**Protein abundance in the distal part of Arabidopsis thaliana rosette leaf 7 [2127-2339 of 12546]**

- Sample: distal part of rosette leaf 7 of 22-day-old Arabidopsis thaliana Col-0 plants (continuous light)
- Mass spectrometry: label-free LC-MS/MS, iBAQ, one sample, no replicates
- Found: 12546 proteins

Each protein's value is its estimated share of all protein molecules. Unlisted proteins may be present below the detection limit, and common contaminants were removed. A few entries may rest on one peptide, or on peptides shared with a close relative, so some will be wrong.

| Gene name | Protein | Abundance (ppm) |
| --- | --- | --- |
| At3g60450 | Phosphoglycerate mutase family protein | 55 |
| BGLU42 | Beta-glucosidase 42 | 55 |
| GLTP1 | Glycolipid transfer protein 1 | 55 |
| PYRB | Aspartate carbamoyltransferase, chloroplastic | 55 |
| At4g28780 | GDSL esterase/lipase At4g28780 | 55 |
| S-ACP-DES1 | Stearoyl-[acyl-carrier-protein] 9-desaturase 1, chloroplastic | 55 |
| At1g04350 | 1-aminocyclopropane-1-carboxylate oxidase homolog 6 | 55 |
| RABA2C | Ras-related protein RABA2c | 55 |
| GPP2 | (DL)-glycerol-3-phosphatase 2 | 55 |
| CKA4 | Casein kinase II subunit alpha-4, chloroplastic | 55 |
| TSB1 | Tryptophan synthase beta chain 1, chloroplastic | 55 |
| ALY1 | THO complex subunit 4A | 55 |
| FAX1 | Protein FATTY ACID EXPORT 1, chloroplastic | 55 |
| ELI5 | Phenylacetaldehyde synthase | 55 |
| At4g39280 | Phenylalanine--tRNA ligase alpha subunit, cytoplasmic | 55 |
| At3g61200 | Thioesterase domain-containing protein | 55 |
| IDH6 | Isocitrate dehydrogenase [NAD] catalytic subunit 6, mitochondrial | 55 |
| At1g78915 | At1g78915 | 54 |
| LGALDH | L-galactose dehydrogenase | 54 |
| HIR4 | Hypersensitive-induced response protein 4 | 54 |
| At1g65230 | Transmembrane protein, putative (DUF2358) | 54 |
| At2g21390 | Coatomer subunit alpha-2 | 54 |
| P4H4 | Probable prolyl 4-hydroxylase 4 | 54 |
| PDX12 | Pyridoxal 5'-phosphate synthase-like subunit PDX1.2 | 54 |
| SKP1B | SKP1-like protein 1B | 54 |
| SYP71 | Syntaxin-71 | 54 |
| TPS7 | Probable alpha,alpha-trehalose-phosphate synthase [UDP-forming] 7 | 54 |
| At1g71480 | Nuclear transport factor 2 (NTF2) family protein | 54 |
| At1g02150 | Pentatricopeptide repeat-containing protein At1g02150 | 54 |
| At1g62640 | Beta-ketoacyl-[acyl-carrier-protein] synthase III, chloroplastic | 54 |
| PKP3 | Plastidial pyruvate kinase 3, chloroplastic | 54 |
| P67 | Pentatricopeptide repeat-containing protein At4g16390, chloroplastic | 54 |
| NADP-ME1 | NADP-dependent malic enzyme 1 | 54 |
| FTSH8 | ATP-dependent zinc metalloprotease FTSH 8, chloroplastic | 54 |
| ACP3 | Acyl carrier protein 3, chloroplastic | 54 |
| At2g35830 | AT2G35830 protein | 54 |
| At5g18420 | CCR4-NOT transcription complex subunit 11 | 54 |
| SYCO | Cysteine--tRNA ligase, chloroplastic/mitochondrial | 54 |
| BXL4 | Beta-D-xylosidase 4 | 53 |
| PAPP5 | Serine/threonine-protein phosphatase 5 | 53 |
| PGD1 | 6-phosphogluconate dehydrogenase, decarboxylating 1, chloroplastic | 53 |
| MSR1 | Protein MANNAN SYNTHESIS-RELATED 1 | 53 |
| DWF5 | 7-dehydrocholesterol reductase | 53 |
| LSM2 | Sm-like protein LSM2 | 53 |
| FBA4 | Fructose-bisphosphate aldolase 4, cytosolic | 53 |
| CML10 | Calmodulin-like protein 10 | 53 |
| AATP1 | ADP,ATP carrier protein 1, chloroplastic | 53 |
| At1g78040 | Pollen Ole e 1 allergen and extensin family protein | 53 |
| Y14 | RNA-binding protein Y14 | 53 |
| SAMC1 | S-adenosylmethionine carrier 1, chloroplastic/mitochondrial | 53 |
| PUR2 | Phosphoribosylamine--glycine ligase, chloroplastic | 53 |
| ASD1 | Alpha-L-arabinofuranosidase 1 | 53 |
| DRG3 | Developmentally-regulated G-protein 3 | 53 |
| HDT2 | Histone deacetylase HDT2 | 53 |
| HAT | Zinc finger BED domain-containing protein DAYSLEEPER | 53 |
| CBF5 | H/ACA ribonucleoprotein complex subunit 4 | 53 |
| AAE15 | Long-chain-fatty-acid--[acyl-carrier-protein] ligase AEE15, chloroplastic | 53 |
| VPS26B | Vacuolar protein sorting-associated protein 26B | 53 |
| SCPL26 | Serine carboxypeptidase-like 26 | 53 |
| At4g36750 | Probable NAD(P)H dehydrogenase (quinone) FQR1-like 2 | 53 |
| At1g80030 | AT1G80030 protein | 53 |
| SEC24A | Protein transport protein SEC24 A | 52 |
| At3g12080 | Uncharacterized protein At3g12080 | 52 |
| HST | Shikimate O-hydroxycinnamoyltransferase | 52 |
| At2g33590 | CRL1 | 52 |
| NUDT1 | Nudix hydrolase 1 | 52 |
| LSF2 | Phosphoglucan phosphatase LSF2, chloroplastic | 52 |
| RACK1B | Small ribosomal subunit protein RACK1y | 52 |
| SCY1 | Preprotein translocase subunit SCY1, chloroplastic | 52 |
| LEA14 | Probable desiccation-related protein LEA14 | 52 |
| At2g30170 | Probable protein phosphatase 2C 26 | 52 |
| BCCP2 | Biotin carboxyl carrier protein of acetyl-CoA carboxylase 2, chloroplastic | 52 |
| At4g24930 | Thylakoid lumenal 17.9 kDa protein, chloroplastic | 52 |
| At5g57330 | glucose-6-phosphate 1-epimerase | 52 |
| At1g09490 | NAD-dependent epimerase/dehydratase domain-containing protein | 52 |
| At2g31490 | At2g31490 | 52 |
| GASA14 | Gibberellin-regulated protein 14 | 52 |
| At4g02340 | soluble epoxide hydrolase | 51 |
| FMOGS-OX3 | Flavin-containing monooxygenase FMO GS-OX3 | 51 |
| At5g11810 | Uncharacterized protein | 51 |
| ARGAH1 | Arginase 1, mitochondrial | 51 |
| TIC32 | Short-chain dehydrogenase TIC 32, chloroplastic | 51 |
| At2g27290 | At2g27290 | 51 |
| EMB2768 | Tyrosine--tRNA ligase, chloroplastic/mitochondrial | 51 |
| At5g27560 | DUF1995 domain protein, putative (DUF1995) | 51 |
| NQR | NADPH:quinone oxidoreductase | 51 |
| At1g54690 | Probable histone H2AXb | 51 |
| At1g11360 | UspA domain-containing protein | 51 |
| RABA1B | Ras-related protein RABA1b | 51 |
| MLP34 | MLP-like protein 34 | 51 |
| PRF5 | Profilin-5 | 51 |
| TPL | Protein TOPLESS | 51 |
| At2g45640 | Histone deacetylase complex subunit SAP18 | 51 |
| NTR1 | Thioredoxin reductase 1, mitochondrial | 51 |
| F3H | Naringenin,2-oxoglutarate 3-dioxygenase | 51 |
| AT2G34510 |  | 51 |
| At3g62110 | AT3g62110 | 51 |
| At1g79010 | NADH dehydrogenase [ubiquinone] iron-sulfur protein 8-A, mitochondrial | 50 |
| At4g18970 | GDSL esterase/lipase At4g18970 | 50 |
| At3g53970 | Probable proteasome inhibitor | 50 |
| At1g76010 | Uncharacterized protein At1g76010 | 50 |
| At5g52320 | CYP96A4 | 50 |
| CML12 | Calmodulin-like protein 12 | 50 |
| AT3G56010 |  | 50 |
| YKT61 | VAMP-like protein YKT61 | 50 |
| THA2 | Probable low-specificity L-threonine aldolase 2 | 50 |
| AT1G48860 |  | 50 |
| HIR3 | Hypersensitive-induced response protein 3 | 50 |
| EMB2369 | Leucine--tRNA ligase, chloroplastic/mitochondrial | 50 |
| CYB561A | Transmembrane ascorbate ferrireductase 1 | 50 |
| RPS15AD | Small ribosomal subunit protein uS8x | 50 |
| CYCLASE1 | Cyclase-like protein 1 | 50 |
| At5g61970 | Signal recognition particle subunit SRP68 | 50 |
| RPL18AC | Large ribosomal subunit protein eL20x | 50 |
| SEC24B | Protein transport protein SEC24 B | 50 |
| CCS | Copper chaperone for superoxide dismutase, chloroplastic/cytosolic | 49 |
| MSI4 | WD-40 repeat-containing protein MSI4 | 49 |
| PPA5 | Soluble inorganic pyrophosphatase 5 | 49 |
| JAL5 | Jacalin-related lectin 5 | 49 |
| CXE4 | Probable carboxylesterase 4, mitochondrial | 49 |
| ARP4 | Actin-related protein 4 | 49 |
| CPP1 | Protein CHAPERONE-LIKE PROTEIN OF POR1, chloroplastic | 49 |
| At2g24280 | Alpha/beta-Hydrolases superfamily protein | 49 |
| MORF8 | Multiple organellar RNA editing factor 8, chloroplastic/mitochondrial | 49 |
| At1g44835 | YbaK/aminoacyl-tRNA synthetase-associated domain-containing protein | 49 |
| GSTU18 | Glutathione S-transferase U18 | 49 |
| TUBB7 | Tubulin beta-7 chain | 49 |
| At1g53380 | Uncharacterized protein At1g53380 | 49 |
| AKR4C10 | Aldo-keto reductase family 4 member C10 | 49 |
| At1g76140 | Prolyl endopeptidase | 49 |
| At1g09740 | (thale cress) hypothetical protein | 49 |
| GDPDL4 | Glycerophosphodiester phosphodiesterase GDPDL4 | 49 |
| At1g33490 | E3 ubiquitin-protein ligase | 49 |
| At2g46540 | At2g46540/F11C10.23 | 49 |
| FTRA1 | Ferredoxin-thioredoxin reductase subunit A1, chloroplastic | 49 |
| At4g01883 | Coenzyme Q-binding protein COQ10 START domain-containing protein | 49 |
| PAP10 | Purple acid phosphatase 10 | 49 |
| RZ1A | Glycine-rich RNA-binding protein RZ1A | 49 |
| ENO3 | Cytosolic enolase 3 | 49 |
| EMB2731 | ER membrane protein complex subunit 8/9 homolog | 49 |
| At3g13560 | Glucan endo-1,3-beta-glucosidase 4 | 49 |
| MT-CYB | Cytochrome b | 49 |
| At5g19860 | Uncharacterized protein | 49 |
| At1g47710 | Serpin-ZX | 49 |
| AT4G10750 |  | 49 |
| CATHB3 | Cathepsin B-like protease 3 | 48 |
| At5g27390 | PsbP C-terminal domain-containing protein | 48 |
| At1g21770 | Acyl-CoA N-acyltransferases (NAT) superfamily protein | 48 |
| At5g48960 | HAD-superfamily hydrolase, subfamily IG, 5'-nucleotidase | 48 |
| AP4M | AP-4 complex subunit mu | 48 |
| At1g27090 | (thale cress) hypothetical protein | 48 |
| ISU1 | Iron-sulfur cluster assembly protein 1 | 48 |
| At1g55160 | WAS/WASL-interacting family protein | 48 |
| At4g35360 | Pantothenate kinase | 48 |
| PU1 | Pullulanase 1, chloroplastic | 48 |
| RIN1 | RuvB-like protein 1 | 48 |
| At3g26720 | Alpha-mannosidase At3g26720 | 48 |
| At5g54750 | Trafficking protein particle complex subunit | 48 |
| At5g35970 | AT5G35970 protein | 48 |
| IF3-4 | Translation initiation factor IF3-4, chloroplastic | 48 |
| At3g03920 | Putative H/ACA ribonucleoprotein complex subunit 1-like protein 1 | 48 |
| CPA | N-carbamoylputrescine amidase | 48 |
| IMPA4 | Importin subunit alpha-4 | 48 |
| SRP-54C | Signal recognition particle subunit SRP54 3 | 48 |
| PAP9 | Probable plastid-lipid-associated protein 9, chloroplastic | 48 |
| ALDH3H1 | Aldehyde dehydrogenase family 3 member H1 | 48 |
| BSL1 | Serine/threonine-protein phosphatase BSL1 | 48 |
| VLN4 | Villin-4 | 48 |
| TOM40-1 | Mitochondrial import receptor subunit TOM40-1 | 48 |
| DJA6 | Chaperone protein dnaJ A6, chloroplastic | 48 |
| At3g18860 | Transducin family protein / WD-40 repeat family protein | 47 |
| UBC4 | Ubiquitin-conjugating enzyme E2 4 | 47 |
| PFK5 | ATP-dependent 6-phosphofructokinase 5, chloroplastic | 47 |
| IF3-2 | Translation initiation factor IF3-2, chloroplastic | 47 |
| FC2 | Ferrochelatase-2, chloroplastic | 47 |
| ACBP4 | Acyl-CoA-binding domain-containing protein 4 | 47 |
| At3g55140 | Pectate lyase | 47 |
| At5g66470 | GTPase ERA-like, chloroplastic | 47 |
| AGD2 | Probable aldo-keto reductase 2 | 47 |
| At1g67350 | At1g67350 | 47 |
| At3g52990 | Pyruvate kinase | 47 |
| AXS1 | UDP-D-apiose/UDP-D-xylose synthase 1 | 47 |
| AT4G17720 |  | 47 |
| At2g34810 | Berberine bridge enzyme-like 16 | 47 |
| At4g33640 | Costars family protein At4g33640 | 47 |
| HTH | Protein HOTHEAD | 47 |
| RNJ | Ribonuclease J | 47 |
| At5g59250 | D-xylose-proton symporter-like 3, chloroplastic | 47 |
| At2g20920 | (thale cress) hypothetical protein | 47 |
| RS41 | Serine/arginine-rich splicing factor RS41 | 47 |
| ENODL9 | Early nodulin-like protein 9 | 47 |
| At1g54220 | Dihydrolipoyllysine-residue acetyltransferase component 3 of pyruvate dehydrogenase complex, mitochondrial | 47 |
| At3g47910 | USP domain-containing protein | 47 |
| RIBA1 | Bifunctional riboflavin biosynthesis protein RIBA 1, chloroplastic | 47 |
| SBE2.1 | 1,4-alpha-glucan-branching enzyme 2-1, chloroplastic/amyloplastic | 47 |
| At4g31440 | Transcriptional regulator of RNA polII, SAGA, subunit | 47 |
| TIC56 | Protein TIC 56, chloroplastic | 47 |
| At4g09620 | Uncharacterized protein At4g09620 | 47 |
| NQR |  | 47 |
| KOR | Endoglucanase 25 | 47 |
| At3g60440 | Phosphoglycerate mutase family protein | 47 |
| At4g12830 | AT4g12830/T20K18_180 | 47 |
| At1g21900 | Transmembrane emp24 domain-containing protein p24delta5 | 47 |
| ASA1 | Anthranilate synthase alpha subunit 1, chloroplastic | 47 |
| CYP706A6 |  | 46 |
| RABA1E | Ras-related protein RABA1e | 46 |
| At3g07670 | Rubisco methyltransferase family protein | 46 |
| At2g35820 | Uncharacterized protein At2g35820 | 46 |
| PUX4 | Plant UBX domain-containing protein 4 | 46 |
| RLP51 | Receptor-like protein 51 | 46 |
| SCPL34 | Serine carboxypeptidase-like 34 | 46 |
| TRN1 | Transportin-1 | 46 |
| MPK6 | Mitogen-activated protein kinase 6 | 46 |